# Small molecules in human red blood cells after a 10-hour fast

Healthy young adult volunteers stopped eating and took only calorie-free drinks. Blood drawn at 10 hours without food was spun gently to separate red cells from plasma. The packed cells were quenched in cold methanol and analysed by hydrophilic-interaction LC-MS in negative ion mode. Mature red cells lack mitochondria and run on glycolysis and the pentose phosphate pathway.

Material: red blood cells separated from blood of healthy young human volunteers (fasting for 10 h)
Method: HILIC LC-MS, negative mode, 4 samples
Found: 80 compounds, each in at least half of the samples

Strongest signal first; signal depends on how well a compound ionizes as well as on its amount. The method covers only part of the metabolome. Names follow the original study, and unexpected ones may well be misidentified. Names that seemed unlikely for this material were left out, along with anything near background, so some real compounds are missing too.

| rank | metabolite |
| --- | --- |
| 1 | ATP |
| 2 | Glutathione disulfide |
| 3 | Diphosphoglyceric acid |
| 4 | 2-Aminobutyric acid |
| 5 | Uric acid |
| 6 | 1,5-Anhydroglucitol |
| 7 | Glucose |
| 8 | Ergothioneine |
| 9 | Glutamine |
| 10 | Glutamic acid |
| 11 | Leucine |
| 12 | Phenylalanine |
| 13 | Isoleucine |
| 14 | Gluconic acid |
| 15 | UDP-glucose |
| 16 | Taurine |
| 17 | Tryptophan |
| 18 | Aspartic acid |
| 19 | Ketoleucine |
| 20 | GTP |
| 21 | Valine |
| 22 | Creatine |
| 23 | Histidine |
| 24 | Creatinine |
| 25 | AMP |
| 26 | NAD+ |
| 27 | Citric acid |
| 28 | Glucose 6-phosphate |
| 29 | Indoxyl sulfate |
| 30 | Hippuric acid |
| 31 | UDP-N-acetylglucosamine |
| 32 | Threonine |
| 33 | Arginine |
| 34 | Glycochenodeoxycholic acid |
| 35 | Malic acid |
| 36 | Proline |
| 37 | GDP-glucose |
| 38 | Chenodeoxycholic acid |
| 39 | Tyrosine |
| 40 | Glyceric acid |
| 41 | Methionine |
| 42 | Lysine |
| 43 | Asparagine |
| 44 | 2-Oxobutanoic acid |
| 45 | Serine |
| 46 | NADP+ |
| 47 | Citrulline |
| 48 | IMP |
| 49 | 3-Methyl-2-oxobutanoic acid |
| 50 | Ophthalmic acid |
| 51 | UMP |
| 52 | 1-Methyladenosine |
| 53 | Ornithine |
| 54 | myo-Inositol |
| 55 | GDP |
| 56 | CAR 2:0 |
| 57 | UDP-glucuronic acid |
| 58 | Citramalic acid |
| 59 | Hypoxanthine |
| 60 | Glycerophosphoric acid |
| 61 | Uridine |
| 62 | Pentose phosphate |
| 63 | Pantothenic acid |
| 64 | Quinolinic acid |
| 65 | Nicotinamide |
| 66 | UTP |
| 67 | Sedoheptulose 7-phosphate |
| 68 | Phosphocreatine |
| 69 | Succinic acid |
| 70 | 3-Hydroxybutyric acid |
| 71 | CDP-choline |
| 72 | S-Methylergothioneine |
| 73 | 2-Hydroxybutyric acid |
| 74 | Xanthine |
| 75 | N-Acetylaspartic acid |
| 76 | CTP |
| 77 | CDP-ethanolamine |
| 78 | GMP |
| 79 | N-Acetylglutamic acid |
| 80 | UDP |

ATP, glutathione disulfide and 2,3-diphosphoglycerate dominate, reflecting red-cell energy supply, redox buffering and regulation of haemoglobin oxygen affinity. Ergothioneine, ophthalmic acid, NADP+ and nucleotide sugars are also present. Freely exchanging solutes such as glucose, 1,5-anhydroglucitol and amino acids appear alongside them.